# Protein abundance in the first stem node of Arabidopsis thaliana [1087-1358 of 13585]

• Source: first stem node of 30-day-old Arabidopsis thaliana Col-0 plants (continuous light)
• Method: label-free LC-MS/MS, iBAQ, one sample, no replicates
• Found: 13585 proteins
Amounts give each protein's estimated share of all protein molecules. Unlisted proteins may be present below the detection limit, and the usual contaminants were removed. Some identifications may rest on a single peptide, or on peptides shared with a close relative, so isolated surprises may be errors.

symbol,protein_name,amount (%)
At3g11800,(thale cress) hypothetical protein,0.017
EMB3003,"Dihydrolipoyllysine-residue acetyltransferase component 5 of pyruvate dehydrogenase complex, chloroplastic",0.017
PER2,,0.017
At4g05400,At4g05400,0.017
PPC3-1.2,Probable protein phosphatase 2C 20,0.017
APT1,"Adenine phosphoribosyltransferase 1, chloroplastic",0.017
GEP,"Probable glutamyl endopeptidase, chloroplastic",0.017
RHM2,"Trifunctional UDP-glucose 4,6-dehydratase/UDP-4-keto-6-deoxy-D-glucose 3,5-epimerase/UDP-4-keto-L-rhamnose-reductase RHM2",0.017
ACCT2,Acetyl-CoA acetyltransferase 2,0.017
PLC2,Phosphoinositide phospholipase C 2,0.017
At3g61260,Uncharacterized protein At3g61260,0.017
At5g02240,Uncharacterized protein At5g02240,0.017
WIN1,"Acetylornithine aminotransferase, chloroplastic/mitochondrial",0.017
At3g03100,Probable NADH dehydrogenase [ubiquinone] 1 alpha subcomplex subunit 12,0.017
AT3G07480,,0.017
At3g11710,"Lysine--tRNA ligase, cytoplasmic",0.017
CCT1,T-complex protein 1 subunit alpha,0.017
At2g46540,At2g46540/F11C10.23,0.017
GDPDL3,Glycerophosphodiester phosphodiesterase GDPDL3,0.017
RGP1,UDP-arabinopyranose mutase 1,0.017
CURT1B,"Protein CURVATURE THYLAKOID 1B, chloroplastic",0.017
TIF3B1,Eukaryotic translation initiation factor 3 subunit B,0.017
SHM2,"Serine hydroxymethyltransferase 2, mitochondrial",0.017
ABCG36,ABC transporter G family member 36,0.017
FKBP15-2,Peptidyl-prolyl cis-trans isomerase FKBP15-2,0.017
At1g09620,"Leucine--tRNA ligase, cytoplasmic",0.017
ACS,"Acetyl-coenzyme A synthetase, chloroplastic/glyoxysomal",0.017
HEME2,"Uroporphyrinogen decarboxylase 2, chloroplastic",0.017
CGR2,Probable pectin methylesterase CGR2,0.017
At4g24350,Phosphorylase superfamily protein,0.017
CARA,"Carbamoyl phosphate synthase small chain, chloroplastic",0.017
COX5B-1,"Cytochrome c oxidase subunit 5b-1, mitochondrial",0.017
CP31B,"RNA-binding protein CP31B, chloroplastic",0.017
AT1G17100,,0.017
PAT,Bifunctional aspartate aminotransferase and glutamate/aspartate-prephenate aminotransferase,0.017
RPT2A,26S proteasome regulatory subunit 4 homolog A,0.017
CHL,Chloroplastic lipocalin,0.017
OPR3,12-oxophytodienoate reductase 3,0.017
RPT5B,26S proteasome regulatory subunit 6A homolog B,0.017
APG,GDSL esterase/lipase APG,0.017
At1g10590,At1g10590/F20B24_1,0.017
RAD23D,Ubiquitin receptor RAD23d,0.017
CP29B,"RNA-binding protein CP29B, chloroplastic",0.017
At5g66530,glucose-6-phosphate 1-epimerase,0.017
APF2,Aspartyl protease family protein 2,0.016
PSL5,"Probable glucan 1,3-alpha-glucosidase",0.016
MPC4,Mitochondrial pyruvate carrier 4,0.016
SDF2,Stromal cell-derived factor 2-like protein,0.016
At2g22230,3-hydroxyacyl-[acyl-carrier-protein] dehydratase,0.016
DRMH1,Dormancy-associated protein homolog 1,0.016
EULS3,Ricin B-like lectin EULS3,0.016
CML27,Probable calcium-binding protein CML27,0.016
RPL4,Large ribosomal subunit protein uL4c,0.016
RPS12A,Small ribosomal subunit protein eS12z,0.016
At3g26720,Alpha-mannosidase At3g26720,0.016
TSB2,"Tryptophan synthase beta chain 2, chloroplastic",0.016
At4g21620,(thale cress) hypothetical protein,0.016
RGP4,Probable UDP-arabinopyranose mutase 4,0.016
DHAR3,"Glutathione S-transferase DHAR3, chloroplastic",0.016
IMPA1,Importin subunit alpha-1,0.016
At1g18070,T10F20.8 protein,0.016
OEP24B,"Outer envelope pore protein 24B, chloroplastic",0.016
DBP,Remorin,0.016
At4g32940,Vacuolar-processing enzyme gamma-isozyme,0.016
SSL10,Protein STRICTOSIDINE SYNTHASE-LIKE 10,0.016
At5g10920,"Argininosuccinate lyase, chloroplastic",0.016
At4g09670,Uncharacterized oxidoreductase At4g09670,0.016
RPL36AA,Large ribosomal subunit protein eL42z/eL42y,0.016
ACP4,"Acyl carrier protein 4, chloroplastic",0.016
WDL5,Protein WVD2-like 5,0.016
At4g16380,Heavy metal transport/detoxification superfamily protein,0.016
CCaP2,Cytosolic calcium-binding protein 2,0.016
BETAB-AD,Beta-adaptin-like protein B,0.016
HIPP25,Heavy metal-associated isoprenylated plant protein 25,0.016
DCD,"Bifunctional D-cysteine desulfhydrase/1-aminocyclopropane-1-carboxylate deaminase, mitochondrial",0.016
PFK5,"ATP-dependent 6-phosphofructokinase 5, chloroplastic",0.016
APE1,,0.016
STR2,Thiosulfate/3-mercaptopyruvate sulfurtransferase 2,0.016
ALDH7B4,Aldehyde dehydrogenase family 7 member B4,0.016
PETs,"Polyprotein of EF-Ts, chloroplastic",0.016
At5g47890,NADH dehydrogenase [ubiquinone] 1 alpha subcomplex subunit 2,0.016
DHQS,"3-dehydroquinate synthase, chloroplastic",0.016
rps11,Small ribosomal subunit protein uS11c,0.016
NDPK2,"Nucleoside diphosphate kinase II, chloroplastic",0.016
RH38,DEAD-box ATP-dependent RNA helicase 38,0.016
RPS12C,Small ribosomal subunit protein eS12y,0.016
GRF9,14-3-3-like protein GF14 mu,0.016
At2g40660,"Nucleic acid-binding, OB-fold-like protein",0.016
UBC36,Ubiquitin-conjugating enzyme E2 36,0.016
SYNC1,"Asparagine--tRNA ligase, cytoplasmic 1",0.016
ATP4,ATP synthase protein MI25,0.016
CCD1,"Carotenoid 9,10(9',10')-cleavage dioxygenase 1",0.015
RPT4A,26S proteasome regulatory subunit 10B homolog A,0.015
At5g28840,"GDP-mannose 3,5-epimerase",0.015
COX5B-2,"Cytochrome c oxidase subunit 5b-2, mitochondrial",0.015
OPR1,12-oxophytodienoate reductase 1,0.015
PAB8,Polyadenylate-binding protein 8,0.015
RD21B,Probable cysteine protease RD21B,0.015
At1g26550,Peptidyl-prolyl cis-trans isomerase,0.015
KAS2,"3-oxoacyl-[acyl-carrier-protein] synthase II, chloroplastic",0.015
PURA1,Transcription factor Pur-alpha 1,0.015
DJ1F,DJ-1 protein homolog F,0.015
At1g54020,GDSL esterase/lipase At1g54020,0.015
GASA14,Gibberellin-regulated protein 14,0.015
MFP2,Peroxisomal fatty acid beta-oxidation multifunctional protein MFP2,0.015
DIM,Delta(24)-sterol reductase,0.015
At1g60420,Probable nucleoredoxin 1,0.015
At5g65750,"2-oxoglutarate dehydrogenase, E1 component",0.015
ALDH3F1,Aldehyde dehydrogenase family 3 member F1,0.015
CYP84A1,Cytochrome P450 84A1,0.015
PSBR,"Photosystem II 10 kDa polypeptide, chloroplastic",0.015
CYOP,Probable cytosolic oligopeptidase A,0.015
MPC1,Mitochondrial pyruvate carrier 1,0.015
At5g27470,"Serine--tRNA ligase, cytoplasmic",0.015
SSU1,3-isopropylmalate dehydratase small subunit 1,0.015
PDH-E1 ALPHA,"Pyruvate dehydrogenase E1 component subunit alpha-3, chloroplastic",0.015
PAB4,Polyadenylate-binding protein 4,0.015
At4g08520,Coatomer subunit zeta-3,0.015
RPL35B,Large ribosomal subunit protein uL29y,0.015
RPS20,Small ribosomal subunit protein bS20c,0.015
PER30,Peroxidase 30,0.015
SEC13A,Protein transport protein SEC13 homolog A,0.015
ADH1,Alcohol dehydrogenase class-P,0.015
RPL7C,Large ribosomal subunit protein uL30x,0.015
PGIC,"Glucose-6-phosphate isomerase, cytosolic",0.015
rps5,Small ribosomal subunit protein uS5c,0.015
UBP1C,Oligouridylate-binding protein 1C,0.015
AT1G03230,,0.015
RPS3AA,Small ribosomal subunit protein eS1z,0.015
At1g01170,(thale cress) hypothetical protein,0.015
HSP70-17,Heat shock 70 kDa protein 17,0.015
At4g13200,"Uncharacterized protein At4g13200, chloroplastic",0.015
BCB,Blue copper protein,0.015
AT1G70770,,0.015
RPL24,Large ribosomal subunit protein uL24c,0.015
MES10,Methylesterase 10,0.015
At1g29880,"Glycine--tRNA ligase, mitochondrial 1",0.015
BGAL1,Beta-galactosidase 1,0.015
PYD3,Beta-ureidopropionase,0.015
RPN2A,26S proteasome non-ATPase regulatory subunit 1 homolog A,0.015
RHD3,Protein ROOT HAIR DEFECTIVE 3,0.015
PDIL1-2,Protein disulfide isomerase-like 1-2,0.015
GGH2,Gamma-glutamyl hydrolase 2,0.015
Y14,RNA-binding protein Y14,0.015
USP,UDP-sugar pyrophosphorylase,0.015
ANN2,Annexin D2,0.015
At2g44310,(thale cress) hypothetical protein,0.015
At3g20790,NAD(P)-binding Rossmann-fold superfamily protein,0.015
RPN12A,26S proteasome non-ATPase regulatory subunit 8 homolog A,0.015
At2g35010,"Thioredoxin O1, mitochondrial",0.015
TIF3K1,Eukaryotic translation initiation factor 3 subunit K,0.015
GLU2,"Ferredoxin-dependent glutamate synthase 2, chloroplastic",0.015
VSR4,Vacuolar-sorting receptor 4,0.014
APT3,Adenine phosphoribosyltransferase 3,0.014
TFCB,Tubulin-folding cofactor B,0.014
FIP1,GEM-like protein 1,0.014
TOC75-3,"Protein TOC75-3, chloroplastic",0.014
PDF2.2,Defensin-like protein 2,0.014
RPS6A,Small ribosomal subunit protein eS6z,0.014
BCA4,Beta carbonic anhydrase 4,0.014
atpI,"ATP synthase subunit a, chloroplastic",0.014
VLN4,Villin-4,0.014
SEC23F,Protein transport protein SEC23 F,0.014
TIC110,"Protein TIC110, chloroplastic",0.014
WPP2,WPP domain-containing protein 2,0.014
At2g04520,Eukaryotic translation initiation factor 4C,0.014
HSP70-9,"Heat shock 70 kDa protein 9, mitochondrial",0.014
CIB22,NADH dehydrogenase [ubiquinone] 1 beta subcomplex subunit 9,0.014
At2g44210,At2g44210/F4I1.2,0.014
PFP-ALPHA1,Pyrophosphate--fructose 6-phosphate 1-phosphotransferase subunit alpha 1,0.014
STR9,"Rhodanese-like domain-containing protein 9, chloroplastic",0.014
THF1,"Protein THYLAKOID FORMATION 1, chloroplastic",0.014
MBP1,Myrosinase-binding protein 1,0.014
G6PD6,"Glucose-6-phosphate 1-dehydrogenase 6, cytoplasmic",0.014
RABA1C,Ras-related protein RABA1c,0.014
GLPK,Glycerol kinase,0.014
MYH,Adenine DNA glycosylase,0.014
At4g17260,L-lactate dehydrogenase,0.014
RHM1,"Trifunctional UDP-glucose 4,6-dehydratase/UDP-4-keto-6-deoxy-D-glucose 3,5-epimerase/UDP-4-keto-L-rhamnose-reductase RHM1",0.014
PAL4,Phenylalanine ammonia-lyase 4,0.014
P4H4,Probable prolyl 4-hydroxylase 4,0.014
TMN1,Transmembrane 9 superfamily member 1,0.014
OST1B,Dolichyl-diphosphooligosaccharide--protein glycosyltransferase subunit 1B,0.014
AT5G54760,,0.014
ADG2,"Glucose-1-phosphate adenylyltransferase large subunit 1, chloroplastic",0.014
At1g11360,UspA domain-containing protein,0.014
ALDH5F1,"Succinate-semialdehyde dehydrogenase, mitochondrial",0.014
LHCA2,"Photosystem I chlorophyll a/b-binding protein 2, chloroplastic",0.014
ACLA-1,ATP-citrate synthase alpha chain protein 1,0.014
At3g22845,Transmembrane emp24 domain-containing protein p24beta3,0.014
CATHB3,Cathepsin B-like protease 3,0.014
CYP18-2,Peptidyl-prolyl cis-trans isomerase CYP18-2,0.014
MIRO1,Mitochondrial Rho GTPase 1,0.014
CLB,Calcium-dependent lipid-binding protein,0.014
SHM3,"Serine hydroxymethyltransferase 3, chloroplastic",0.014
At4g10480,Nascent polypeptide-associated complex subunit alpha-like protein 4,0.014
FER4,"Ferritin-4, chloroplastic",0.014
PHS1,Alpha-glucan phosphorylase 1,0.014
MVD1,"Diphosphomevalonate decarboxylase MVD1, peroxisomal",0.014
CRT3,Calreticulin-3,0.014
PIP1-1,Aquaporin PIP1-1,0.014
TUBB7,Tubulin beta-7 chain,0.014
AT5G44020,,0.014
PPT1,"Phosphoenolpyruvate/phosphate translocator 1, chloroplastic",0.014
THRRS,"Threonine--tRNA ligase, mitochondrial 1",0.014
PMD2,Peroxisomal and mitochondrial division factor 2,0.014
At3g05950,Germin-like protein subfamily 1 member 7,0.014
BGAL10,Beta-galactosidase 10,0.014
ACX4,"Acyl-coenzyme A oxidase 4, peroxisomal",0.014
At3g12260,NADH dehydrogenase [ubiquinone] 1 alpha subcomplex subunit 6,0.014
GSA1,"Glutamate-1-semialdehyde 2,1-aminomutase 1, chloroplastic",0.014
TIF3A1,Eukaryotic translation initiation factor 3 subunit A,0.014
PME17,Probable pectinesterase/pectinesterase inhibitor 17,0.014
ENO1,"Enolase 1, chloroplastic",0.014
PUB6,U-box domain-containing protein 6,0.014
APXS,"L-ascorbate peroxidase S, chloroplastic/mitochondrial",0.014
ASNAP2,Alpha-soluble NSF attachment protein 2,0.014
HOP2,Hsp70-Hsp90 organizing protein 2,0.014
ALATS,Alanine--tRNA ligase,0.013
UBP13,Ubiquitin C-terminal hydrolase 13,0.013
UBC30,Ubiquitin-conjugating enzyme E2 30,0.013
DEGP2,"Protease Do-like 2, chloroplastic",0.013
PYD2,Dihydropyrimidinase,0.013
CLPP4,"ATP-dependent Clp protease proteolytic subunit 4, chloroplastic",0.013
CTL1,Chitinase-like protein 1,0.013
HEXO3,Beta-hexosaminidase 3,0.013
At3g59845,Zinc-binding dehydrogenase family protein,0.013
SPMS,Spermine synthase,0.013
DSK2B,Ubiquitin domain-containing protein DSK2b,0.013
GLYK,"D-glycerate 3-kinase, chloroplastic",0.013
TMN3,Transmembrane 9 superfamily member 3,0.013
At3g44330,Nicalin,0.013
BAM5,Beta-amylase 5,0.013
RPN3A,26S proteasome non-ATPase regulatory subunit 3 homolog A,0.013
At5g56260,Putative 4-hydroxy-4-methyl-2-oxoglutarate aldolase 3,0.013
DRP1C,Phragmoplastin DRP1C,0.013
HOL1,Thiocyanate methyltransferase 1,0.013
FAX2,"Protein FATTY ACID EXPORT 2, chloroplastic",0.013
ACD32.1,,0.013
KCR1,Very-long-chain 3-oxoacyl-CoA reductase 1,0.013
At2g33845,Expressed protein,0.013
SBTI1.1,Subtilisin-like protease SBT1.1,0.013
GSTF8,"Glutathione S-transferase F8, chloroplastic",0.013
PME16,Probable pectinesterase/pectinesterase inhibitor 16,0.013
At3g26460,Major latex protein-like,0.013
At1g71950,Inhibitor I9 domain-containing protein,0.013
XK2,Xylulose kinase 2,0.013
VAMP711,Vesicle-associated membrane protein 711,0.013
SBP1,Selenium-binding protein 1,0.013
VLN3,Villin-3,0.013
MT-CYB,Cytochrome b,0.013
At1g02816,Uncharacterized protein,0.013
At4g24780,Probable pectate lyase 18,0.013
CCT5,T-complex protein 1 subunit epsilon,0.013
FMOGS-OX1,Flavin-containing monooxygenase FMO GS-OX1,0.013
PYR4,"Dihydroorotase, mitochondrial",0.013
RFNR2,"Ferredoxin--NADP reductase, root isozyme 2, chloroplastic",0.013
PREP1,"Presequence protease 1, chloroplastic/mitochondrial",0.013
APP1,Aminopeptidase P1,0.013
At5g57330,glucose-6-phosphate 1-epimerase,0.013
LAP2,"Leucine aminopeptidase 2, chloroplastic",0.013
NTRC,NADPH-dependent thioredoxin reductase 3,0.013
NUDT7,Nudix hydrolase 7,0.013
SBT4.14,Subtilisin-like protease SBT4.14,0.013
At1g65270,ER membrane protein complex subunit 10,0.013
SOX,Sulfite oxidase,0.013
LRX5,Leucine-rich repeat extensin-like protein 5,0.013
At2g03510,Expressed protein,0.013
At2g44050,"6,7-dimethyl-8-ribityllumazine synthase, chloroplastic",0.013
TSA1,"Tryptophan synthase alpha chain, chloroplastic",0.013
MMT1,Methionine S-methyltransferase,0.013
At2g45990,Ribosomal RNA small subunit methyltransferase G,0.013